## Polar metabolites in liver of nude mice 4 h after ethanol was applied to the back skin

Livers were taken from nude mice 4 h after ethanol alone was swabbed on the dorsal skin. These animals were vehicle controls in a study of resveratrol absorption through skin. About 100 mg of tissue was extracted in methanol, and polar metabolites were measured by hydrophilic-interaction LC-MS in positive ion mode.

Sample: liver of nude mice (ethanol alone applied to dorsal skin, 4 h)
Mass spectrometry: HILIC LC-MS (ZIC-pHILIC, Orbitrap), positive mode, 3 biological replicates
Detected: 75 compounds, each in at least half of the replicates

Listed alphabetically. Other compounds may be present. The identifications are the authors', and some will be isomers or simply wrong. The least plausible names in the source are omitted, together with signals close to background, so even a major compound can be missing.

1-Methyladenosine
3-Carboxypropyl trimethylammonium
6-Phosphogluconic acid
Adenine
ADP
AMP
Arginine
Asparagine
Aspartic acid
ATP
CAR 10:0
CAR 12:0
CAR 2:0
CAR 3:0
CAR 4:0
CAR 6:0
CAR 8:0
Carnitine
CDP
CDP-choline
Citrulline
Creatine
Creatinine
CTP
Diphosphoglyceric acid
Ergothioneine
Fructose 1,6-bisphosphate
GDP
GDP-glucose
Glutamic acid
Glutamine
Glutathione disulfide
Glycerol 2-phosphate
Glycerophosphocholine
GMP
GTP
Guanosine
Histidine
Hypoxanthine
IMP
Inosine
Kynurenine
Lysine
Methionine
Methylhistidine
Methyllysine
N-Acetylglutamic acid
N-Acetylornithine
NAD+
NADH
NADP+
Nicotinamide
Ophthalmic acid
Ornithine
Pantothenic acid
Phenylalanine
Phosphoglyceric acid
Proline
S-Adenosylhomocysteine
S-Adenosylmethionine
S-Methylergothioneine
Sedoheptulose 7-phosphate
Serine
Stachydrine
Taurine
Threonine
Trimethyllysine
Tryptophan
Tyrosine
UDP
UDP-glucose
UMP
Uracil
Uridine
UTP

The list includes urea-cycle intermediates (citrulline, ornithine) and N-acetylglutamate, the activator of the first urea-cycle enzyme. Pentose phosphate intermediates such as 6-phosphogluconate and sedoheptulose 7-phosphate are also present, as is UDP-glucose, the glycogen precursor. Liver holds blood, so some metabolites may partly come from it.